Title: HexCer 18:2;O2/16:0

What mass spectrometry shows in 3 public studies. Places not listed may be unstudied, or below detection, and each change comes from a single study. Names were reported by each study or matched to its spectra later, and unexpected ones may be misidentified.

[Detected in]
- blood serum (Homo sapiens) | 1 study
- AGS cells (Homo sapiens) | 1 study
- AGS cells (Homo sapiens with Human gammaherpesvirus 4) | 1 study
- milk (Mus musculus) | 1 study

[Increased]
- human AGS gastric carcinoma cells | C6-ceramide vs DMSO, uninfected cells | 4.9-fold (n=3)
- human AGS gastric carcinoma cells | C6-ceramide vs DMSO, EBV-infected cells | 5.2-fold (n=3)

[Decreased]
- human AGS gastric carcinoma cells | Epstein-Barr virus infected vs uninfected, both untreated | 1.7-fold (n=3)